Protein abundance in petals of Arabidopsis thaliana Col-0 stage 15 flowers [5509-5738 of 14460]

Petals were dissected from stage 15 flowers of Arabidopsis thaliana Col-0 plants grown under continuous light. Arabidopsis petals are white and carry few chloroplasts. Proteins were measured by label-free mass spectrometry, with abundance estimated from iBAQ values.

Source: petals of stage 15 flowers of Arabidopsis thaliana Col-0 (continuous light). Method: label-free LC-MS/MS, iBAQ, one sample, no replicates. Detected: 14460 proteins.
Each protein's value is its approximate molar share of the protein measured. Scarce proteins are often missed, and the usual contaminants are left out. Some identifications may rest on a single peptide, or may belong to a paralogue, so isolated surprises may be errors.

rank,gene,protein,share (ppm)
5509,At3g04470,Uncharacterized protein At3g04470,14
5510,At4g11440,Mitochondrial substrate carrier family protein,14
5511,HOS1,E3 ubiquitin-protein ligase HOS1,14
5512,CPK6,Calcium-dependent protein kinase 6,14
5513,NUP85,Nuclear pore complex protein NUP85,14
5514,APC7,Anaphase-promoting complex subunit 7,14
5515,At5g09890,non-specific serine/threonine protein kinase,14
5516,BCAT2,"Branched-chain-amino-acid aminotransferase 2, chloroplastic",14
5517,At3g09800,Coatomer subunit zeta-2,14
5518,FAD7,"sn-2 acyl-lipid omega-3 desaturase (ferredoxin), chloroplastic",14
5519,TBL18,Protein trichome birefringence-like 18,14
5520,ARL8C,ADP-ribosylation factor-like protein 8c,14
5521,XCP1,Cysteine protease XCP1,14
5522,At1g17220,"Translation initiation factor IF-2, chloroplastic",14
5523,At5g50840,Alpha-taxilin-like protein,14
5524,GLO3,Peroxisomal (S)-2-hydroxyacid oxidase GLO3,14
5525,At5g58190,YTH domain-containing family protein,14
5526,PLP3B,Thioredoxin domain-containing protein PLP3B,14
5527,MAP65-6,65-kDa microtubule-associated protein 6,14
5528,At5g55140,Large ribosomal subunit protein uL30m,14
5529,At2g45260,Myosin-4 protein (DUF641),14
5530,BAN,Anthocyanidin reductase,14
5531,At1g54610,Probable serine/threonine-protein kinase At1g54610,14
5532,At5g16150,Plastidic glucose transporter 4,14
5533,At3g23900,RNA recognition motif (RRM)-containing protein,14
5534,At1g60000,AT1G60000 protein,14
5535,At1g13730,At1g13730,14
5536,PDF1B,"Peptide deformylase 1B, chloroplastic/mitochondrial",14
5537,NUDT20,"Nudix hydrolase 20, chloroplastic",14
5538,PYL5,Abscisic acid receptor PYL5,14
5539,BLH1,BEL1-like homeodomain protein 1,14
5540,RABH1E,Ras-related protein RABH1e,14
5541,EML1,Protein EMSY-LIKE 1,14
5542,At1g14710,(thale cress) hypothetical protein,14
5543,HPTG1,Hydroxyproline O-galactosyltransferase HPGT1,14
5544,ABCC8,ABC transporter C family member 8,14
5545,ABIL1,Protein ABIL1,14
5546,At4g31170,non-specific serine/threonine protein kinase,14
5547,ILL2,IAA-amino acid hydrolase ILR1-like 2,14
5548,At5g49400,(thale cress) hypothetical protein,14
5549,VAMP724,Vesicle-associated membrane protein 724,14
5550,At5g37540,Peptidase A1 domain-containing protein,14
5551,At1g44770,At1g44770,14
5552,HMGB1,High mobility group B protein 1,14
5553,At3g01560,"Proline-rich receptor-like kinase, putative (DUF1421)",14
5554,MED25,Mediator of RNA polymerase II transcription subunit 25,14
5555,NMT3,Phosphoethanolamine N-methyltransferase 3,14
5556,INVH,"Probable alkaline/neutral invertase A, chloroplastic",14
5557,ASIL1,Trihelix transcription factor ASIL1,14
5558,FKBP42,Peptidyl-prolyl cis-trans isomerase FKBP42,14
5559,At3g52390,At3g52390,14
5560,IREH1,Probable serine/threonine protein kinase IREH1,14
5561,NFYA7,Nuclear transcription factor Y subunit A-7,14
5562,At3g28760,3-dehydroquinate synthase,14
5563,At2g20560,J domain-containing protein,14
5564,LUG,Transcriptional corepressor LEUNIG,14
5565,At5g58950,At5g58950,14
5566,LARP1C,La-related protein 1C,14
5567,CXE13,Probable carboxylesterase 13,14
5568,KCS5,3-ketoacyl-CoA synthase 5,14
5569,GCP3,Gamma-tubulin complex component 3,14
5570,PDP2,PWWP domain-containing protein 2,14
5571,CYP71A25,Cytochrome P450 71A25,14
5572,At5g01460,LIMR family protein At5g01460,14
5573,SPPL1,Signal peptide peptidase-like 1,14
5574,NAA20,N-terminal acetyltransferase B complex catalytic subunit NAA20,14
5575,At2g18330,AAA-type ATPase family protein,14
5576,UBP10,Ubiquitin carboxyl-terminal hydrolase 10,14
5577,At1g80940,F23A5.30 protein,14
5578,At5g55670,(thale cress) hypothetical protein,14
5579,At3g11230,Protein yippee-like At3g11230,14
5580,At2g14045,At2g14045,14
5581,ZFN2,Zinc finger CCCH domain-containing protein 26,14
5582,SWAP1,SUPPRESSOR-OF-WHITE-APRICOT/SURP RNA-binding domain containing protein 1,14
5583,At4g31130,(thale cress) hypothetical protein,14
5584,CYP94B1,Cytochrome P450 94B1,14
5585,GAPCP2,"Glyceraldehyde-3-phosphate dehydrogenase GAPCP2, chloroplastic",14
5586,At4g37820,Transmembrane protein,14
5587,LCKB2,"Sphingoid long-chain bases kinase 2, mitochondrial",14
5588,ELF9,,14
5589,AT3G01740,,14
5590,PAD2,Proteasome subunit alpha type-7-B,14
5591,FKBP20-2,"Peptidyl-prolyl cis-trans isomerase FKBP20-2, chloroplastic",14
5592,At2g30170,Probable protein phosphatase 2C 26,14
5593,KCS3,3-ketoacyl-CoA synthase 3,14
5594,UTR6,CMP-sialic acid transporter 3,14
5595,CKL5,Casein kinase 1-like protein 5,14
5596,ATARLB1,,14
5597,emb2742,,14
5598,At4g12840,GTPase Der (DUF707),14
5599,TFCC,Tubulin-folding cofactor C,14
5600,NOL,"Chlorophyll(ide) b reductase NOL, chloroplastic",14
5601,At4g33740,Myb-like protein X,14
5602,At1g51540,At1g51540,14
5603,At1g48110,Uncharacterized protein At1g48110,14
5604,LPAT1,"1-acyl-sn-glycerol-3-phosphate acyltransferase LPAT1, chloroplastic",14
5605,At2g36480,Uncharacterized protein At2g36480,14
5606,At5g53860,Uncharacterized protein At5g53860,14
5607,KTI12,Protein KTI12 homolog,14
5608,At3g24190,AT3g24190/MUJ8_17,14
5609,TAP46,PP2A regulatory subunit TAP46,14
5610,At2g25830,Probable transcriptional regulatory protein At2g25830,14
5611,GCL1,LanC-like protein GCL1,14
5612,RBG4,"Glycine-rich RNA-binding protein 4, mitochondrial",14
5613,CYP57,Peptidyl-prolyl cis-trans isomerase CYP57,14
5614,At1g04350,1-aminocyclopropane-1-carboxylate oxidase homolog 6,14
5615,At2g43630,Nucleusenvelope protein,14
5616,At3g02710,ARM repeat superfamily protein,14
5617,CURT1B,"Protein CURVATURE THYLAKOID 1B, chloroplastic",14
5618,ABI1,Protein phosphatase 2C 56,14
5619,BSK8,Serine/threonine-protein kinase BSK8,14
5620,At3g52640/At3g52650,Nicastrin,14
5621,At3g11560,Uncharacterized protein At3g11560,14
5622,At1g75150,DNA ligase-like protein,14
5623,At2g30700,GPI-anchored protein,14
5624,CYP63,Peptidyl-prolyl cis-trans isomerase CYP63,14
5625,At5g46030,Transcription elongation factor 1 homolog,14
5626,At3g30380,Alpha/beta-Hydrolases superfamily protein,14
5627,EMB2247,"Valine--tRNA ligase, chloroplastic/mitochondrial 2",14
5628,At5g18460,Neprosin PEP catalytic domain-containing protein,14
5629,At1g18250,Thaumatin-like protein,14
5630,At5g11500,NFACT RNA-binding domain-containing protein,14
5631,ROPGAP3,Rho GTPase-activating protein 3,14
5632,NAPRT2,Nicotinate phosphoribosyltransferase 2,14
5633,At2g38090,Duplicated homeodomain-like superfamily protein,14
5634,emb1303,,14
5635,At3g19900,AT3G19900 protein,14
5636,FKBP18,"Peptidyl-prolyl cis-trans isomerase FKBP18, chloroplastic",14
5637,At3g19740,P-loop containing nucleoside triphosphate hydrolases superfamily protein,14
5638,IAN9,Immune-associated nucleotide-binding protein 9,14
5639,SCRL27,Defensin-like protein 229,14
5640,ASIL2,Trihelix transcription factor ASIL2,14
5641,CP2,2-oxoglutarate and iron-dependent oxygenase domain-containing protein CP2,14
5642,At2g15240,At2g15240/F15A23.2,14
5643,SRF3,Protein STRUBBELIG-RECEPTOR FAMILY 3,14
5644,UPF2,Regulator of nonsense transcripts UPF2,14
5645,At1g72340,Translation initiation factor eIF2B subunit alpha,14
5646,ATG6,Beclin-1-like protein,14
5647,At3g46100,"Histidine--tRNA ligase, chloroplastic/mitochondrial",14
5648,SQE5,Squalene epoxidase 5,14
5649,At2g46420,At2g46420/F11C10.11,14
5650,At1g67590,Remorin C-terminal domain-containing protein,14
5651,UDP-GALT1,UDP-galactose transporter 1,14
5652,At5g24010,Probable receptor-like protein kinase At5g24010,14
5653,At4g36210,Transmembrane/coiled-coil protein (DUF726),14
5654,M3KE1,MAP3K epsilon protein kinase 1,14
5655,ACA4,"Calcium-transporting ATPase 4, plasma membrane-type",14
5656,UGT84A3,UDP-glycosyltransferase 84A3,14
5657,ARAC4,Rac-like GTP-binding protein ARAC4,14
5658,INT2,Probable inositol transporter 2,14
5659,At4g00780,MATH domain-containing protein,14
5660,UTR3,UDP-galactose/UDP-glucose transporter 3,14
5661,At1g80890,(thale cress) hypothetical protein,14
5662,AT3G12915,,14
5663,SCPL45,Serine carboxypeptidase-like 45,13
5664,SYD,Chromatin structure-remodeling complex protein SYD,13
5665,At1g32928,Avr9/Cf-9 rapidly elicited protein,13
5666,At1g71790,F-actin-capping protein subunit beta,13
5667,SAP9,Zinc finger A20 and AN1 domain-containing stress-associated protein 9,13
5668,At1g22060,Sporulation-specific protein,13
5669,At4g22690,Putative cytochrome P450 protein,13
5670,At5g23390,AT5g23390/T32G24_2,13
5671,At4g26390,"Probable pyruvate kinase, cytosolic isozyme",13
5672,At5g53330,(thale cress) hypothetical protein,13
5673,FOLB2,Dihydroneopterin aldolase 2,13
5674,At5g61910,DCD (Development and Cell Death) domain protein,13
5675,At1g30910,MOSC domain-containing protein,13
5676,At1g47820,(thale cress) hypothetical protein,13
5677,EIF4G,Eukaryotic translation initiation factor 4G,13
5678,At3g60440,Phosphoglycerate mutase family protein,13
5679,GPC1,Glycerophosphocholine acyltransferase 1,13
5680,PYRR,"Riboflavin biosynthesis protein PYRR, chloroplastic",13
5681,DPL1,Sphingosine-1-phosphate lyase,13
5682,At2g03980,GDSL esterase/lipase At2g03980,13
5683,AT5G47420,,13
5684,OEP24A,"Outer envelope pore protein 24A, chloroplastic",13
5685,At3g22980,Elongation factor-like 1,13
5686,CKS1,Cyclin-dependent kinases regulatory subunit 1,13
5687,At1g06440,(thale cress) hypothetical protein,13
5688,FCLY,Farnesylcysteine lyase,13
5689,GCS1,Mannosyl-oligosaccharide glucosidase GCS1,13
5690,LPA1,"Protein LOW PSII ACCUMULATION 1, chloroplastic",13
5691,BZIP18,bZIP transcription factor 18,13
5692,At1g70190,F20P5.9 protein,13
5693,At1g70540,Uncharacterized protein At1g70540,13
5694,PNG1,Peptide-N(4)-(N-acetyl-beta-glucosaminyl)asparagine amidase,13
5695,At5g42660,TOD1/MUCI70 glycosyltransferase-like domain-containing protein,13
5696,INVA,"Alkaline/neutral invertase A, mitochondrial",13
5697,FTSHI1,"Probable inactive ATP-dependent zinc metalloprotease FTSHI 1, chloroplastic",13
5698,AT3G11950,,13
5699,GDPDL7,Glycerophosphodiester phosphodiesterase GDPDL7,13
5700,EIN2,Ethylene-insensitive protein 2,13
5701,MEMB11,Membrin-11,13
5702,At4g37190,Protein misato homolog 1,13
5703,GAE2,UDP-glucuronate 4-epimerase 2,13
5704,PUMP4,Mitochondrial uncoupling protein 4,13
5705,SCPL8,Serine carboxypeptidase-like 8,13
5706,At5g53970,Probable aminotransferase TAT2,13
5707,At3g50370,Uncharacterized protein,13
5708,MLO1,MLO-like protein 1,13
5709,At5g01710,Methyltransferase,13
5710,CLC-A,Chloride channel protein CLC-a,13
5711,RPS17C,Small ribosomal subunit protein eS17x,13
5712,HCF101,"Fe-S cluster assembly factor HCF101, chloroplastic",13
5713,At4g35930,F-box protein At4g35930,13
5714,At4g31460,Large ribosomal subunit protein bL28m,13
5715,MOS14,Transportin MOS14,13
5716,At2g27290,At2g27290,13
5717,ATXR2,Histone-lysine N-methyltransferase ATXR2,13
5718,RLP4,Receptor-like protein 4,13
5719,PAP25,Purple acid phosphatase 25,13
5720,NUP1,Nuclear pore complex protein NUP1,13
5721,BRR2C,DExH-box ATP-dependent RNA helicase DExH14,13
5722,At4g26860,Pyridoxal phosphate homeostasis protein,13
5723,TBP2,TATA-box-binding protein 2,13
5724,THO6,THO complex subunit 6,13
5725,PRFB1,"Peptide chain release factor PrfB1, chloroplastic",13
5726,PAO3,Polyamine oxidase 3,13
5727,AZF2,Zinc finger protein AZF2,13
5728,VPS20.1,Vacuolar protein sorting-associated protein 20 homolog 1,13
5729,RICE2,Protein RISC-INTERACTING CLEARING 3'-5' EXORIBONUCLEASE 2,13
5730,SCAR2,Protein SCAR2,13
5731,AT1G48740,,13
5732,RPI2,Probable ribose-5-phosphate isomerase 2,13
5733,FPP4,Filament-like plant protein 4,13
5734,CYP96A1,,13
5735,LCY1,"Lycopene beta cyclase, chloroplastic",13
5736,CRRSP35,Putative cysteine-rich repeat secretory protein 35,13
5737,At1g06070,BZIP domain-containing protein,13
5738,CSY1,"Citrate synthase 1, peroxisomal",13